# Metabolites identified by negative-mode LC-MS in Saccharomyces cerevisiae culture supernatant with and without Jiupei polyphenol extract

Saccharomyces cerevisiae, the main brewing yeast in sauce-flavor Baijiu, was grown for 48 hours with or without 2 mg/mL of a polyphenol extract from Jiupei. Jiupei are the fermented sorghum and wheat grains of this liquor. The cell-free culture supernatant was analysed by untargeted reverse-phase LC-MS in negative ion mode. Names from both conditions are listed together.

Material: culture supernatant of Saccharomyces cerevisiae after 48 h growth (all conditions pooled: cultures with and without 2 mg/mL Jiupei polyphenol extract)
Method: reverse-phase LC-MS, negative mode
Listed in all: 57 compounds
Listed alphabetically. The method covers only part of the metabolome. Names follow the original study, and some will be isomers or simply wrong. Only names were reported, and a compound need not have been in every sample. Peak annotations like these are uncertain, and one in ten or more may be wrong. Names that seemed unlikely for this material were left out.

2-Hydroxy-3-methylbutyric acid
2-Hydroxyglutaric acid
2-Hydroxyisocaproic acid
2-Isopropylmalic acid
3-Methyl-2-oxovaleric acid
4-Hydroxyphenyllactic acid
4-Hydroxyphenylpyruvic acid
Aconitic acid
Adenine
Ala-Ala
Ala-Ile
Ala-Leu
Ala-Val
AMP
Anthranilic acid
Asparagine
Aspartic acid
Caffeic acid
Citric acid
Cytidine
Eriodictyol
Ferulic acid
Glucose
Glutamic acid
Glutamine
Glyceric acid
Glycerophosphoethanolamine
Glycerophosphoric acid
Guanosine
His-Leu
Histidine
Ile-Phe
Ile-Val
Indolelactic acid
Isopropylmaleic acid
Leu-Ala
Malic acid
N-Acetylglutamic acid
N2-Acetylornithine
Naringenin
Nicotinic acid
O-Acetylhomoserine
Pantothenic acid
Pentose
Phenylalanine
Phenyllactic acid
Phenylpyruvic acid
Protocatechuic acid
Quercetin
Saccharopine
Taxifolin
Trehalose
Tryptophan
UMP
Uridine
Valine
Xanthine

The list combines yeast metabolic products with plant phenolics. The yeast side includes leucine-pathway intermediates such as 2-isopropylmalic acid, branched-chain and aromatic hydroxy acids such as 2-hydroxyisocaproic, phenyllactic and indolelactic acid, and trehalose. The phenolics taxifolin, naringenin, eriodictyol, quercetin, caffeic, ferulic and protocatechuic acid most likely come from the added extract.